Negative-ion plasma metabolites across basal, high-fat high-fructose and Pangxiejiao-treated rats

Male Sprague-Dawley rats were fed for 10 weeks on one of four regimens: a basal chow diet; a 45%-fat diet with fructose-glucose syrup to drink (HFFD); or HFFD plus an aqueous extract of Pangxiejiao given by gavage at 0.5 or 1 g/kg/d. Pangxiejiao (Viscum articulatum) is a mistletoe that grows on tea trees and is drunk as a folk tea. Plasma was analysed by untargeted reverse-phase LC-MS in negative ion mode.

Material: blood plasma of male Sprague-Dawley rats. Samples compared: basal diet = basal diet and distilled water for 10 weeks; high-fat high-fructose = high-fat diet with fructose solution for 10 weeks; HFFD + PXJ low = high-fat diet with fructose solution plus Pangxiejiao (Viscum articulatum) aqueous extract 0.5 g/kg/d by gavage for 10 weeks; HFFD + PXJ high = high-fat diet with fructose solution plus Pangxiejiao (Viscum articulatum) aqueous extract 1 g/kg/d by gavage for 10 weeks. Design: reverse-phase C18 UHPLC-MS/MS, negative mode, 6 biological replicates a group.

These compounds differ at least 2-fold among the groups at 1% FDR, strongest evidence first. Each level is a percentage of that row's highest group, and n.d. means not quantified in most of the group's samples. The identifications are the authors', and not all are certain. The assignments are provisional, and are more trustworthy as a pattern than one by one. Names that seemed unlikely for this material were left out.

| Name | basal diet | high-fat high-fructose | HFFD + PXJ low | HFFD + PXJ high |
| --- | --- | --- | --- | --- |
| 9,10-DiHOME | 100 | 25 | 23 | 22 |
| Hippuric acid | 100 | 10 | 38 | 52 |
| Ursodeoxycholic acid | 100 | 8 | 15 | 20 |
| alpha-CEHC | 100 | 21 | 34 | 33 |
| 7-Ketolithocholic acid | 100 | 19 | 16 | 27 |
| LPI 18:1 | 100 | 33 | 23 | 36 |
| LPI 18:2 | 100 | 37 | 29 | 30 |
| p-Coumaric acid sulfate | 50 | 14 | 100 | 96 |
| Deoxycholic acid | 100 | 11 | 28 | 30 |
| p-Cresol glucuronide | 100 | 30 | 36 | 56 |
| Phenylacetylglycine | 100 | 35 | 49 | 53 |
| p-Cresol sulfate | 100 | 32 | 34 | 57 |
| LPE 16:1 | 81 | 100 | 36 | 48 |
| N-Oleoylglycine | 42 | 99 | 100 | 79 |
| Riboflavin | 100 | 47 | 45 | 46 |
| Indoxyl sulfate | 100 | 40 | 50 | 64 |
| Phenol sulfate | 100 | 27 | 87 | 59 |
| 5-Hydroxyindoleacetic acid | 48 | 99 | 100 | 90 |
| Biliverdin | 44 | 94 | 100 | 87 |
| LPE 22:6 | 43 | 100 | 51 | 63 |

Many compounds that peak on the basal diet are gut-microbial products of dietary aromatics and secondary bile acids, such as hippuric acid, p-cresol conjugates and deoxycholic acid. The basal chow and the high-fat diet differ in plant fibre and polyphenol content as well as in fat and sugar. Hippuric acid and p-coumaric acid sulfate are partly or fully higher again in the extract groups, which may partly reflect phenolics supplied by the extract itself.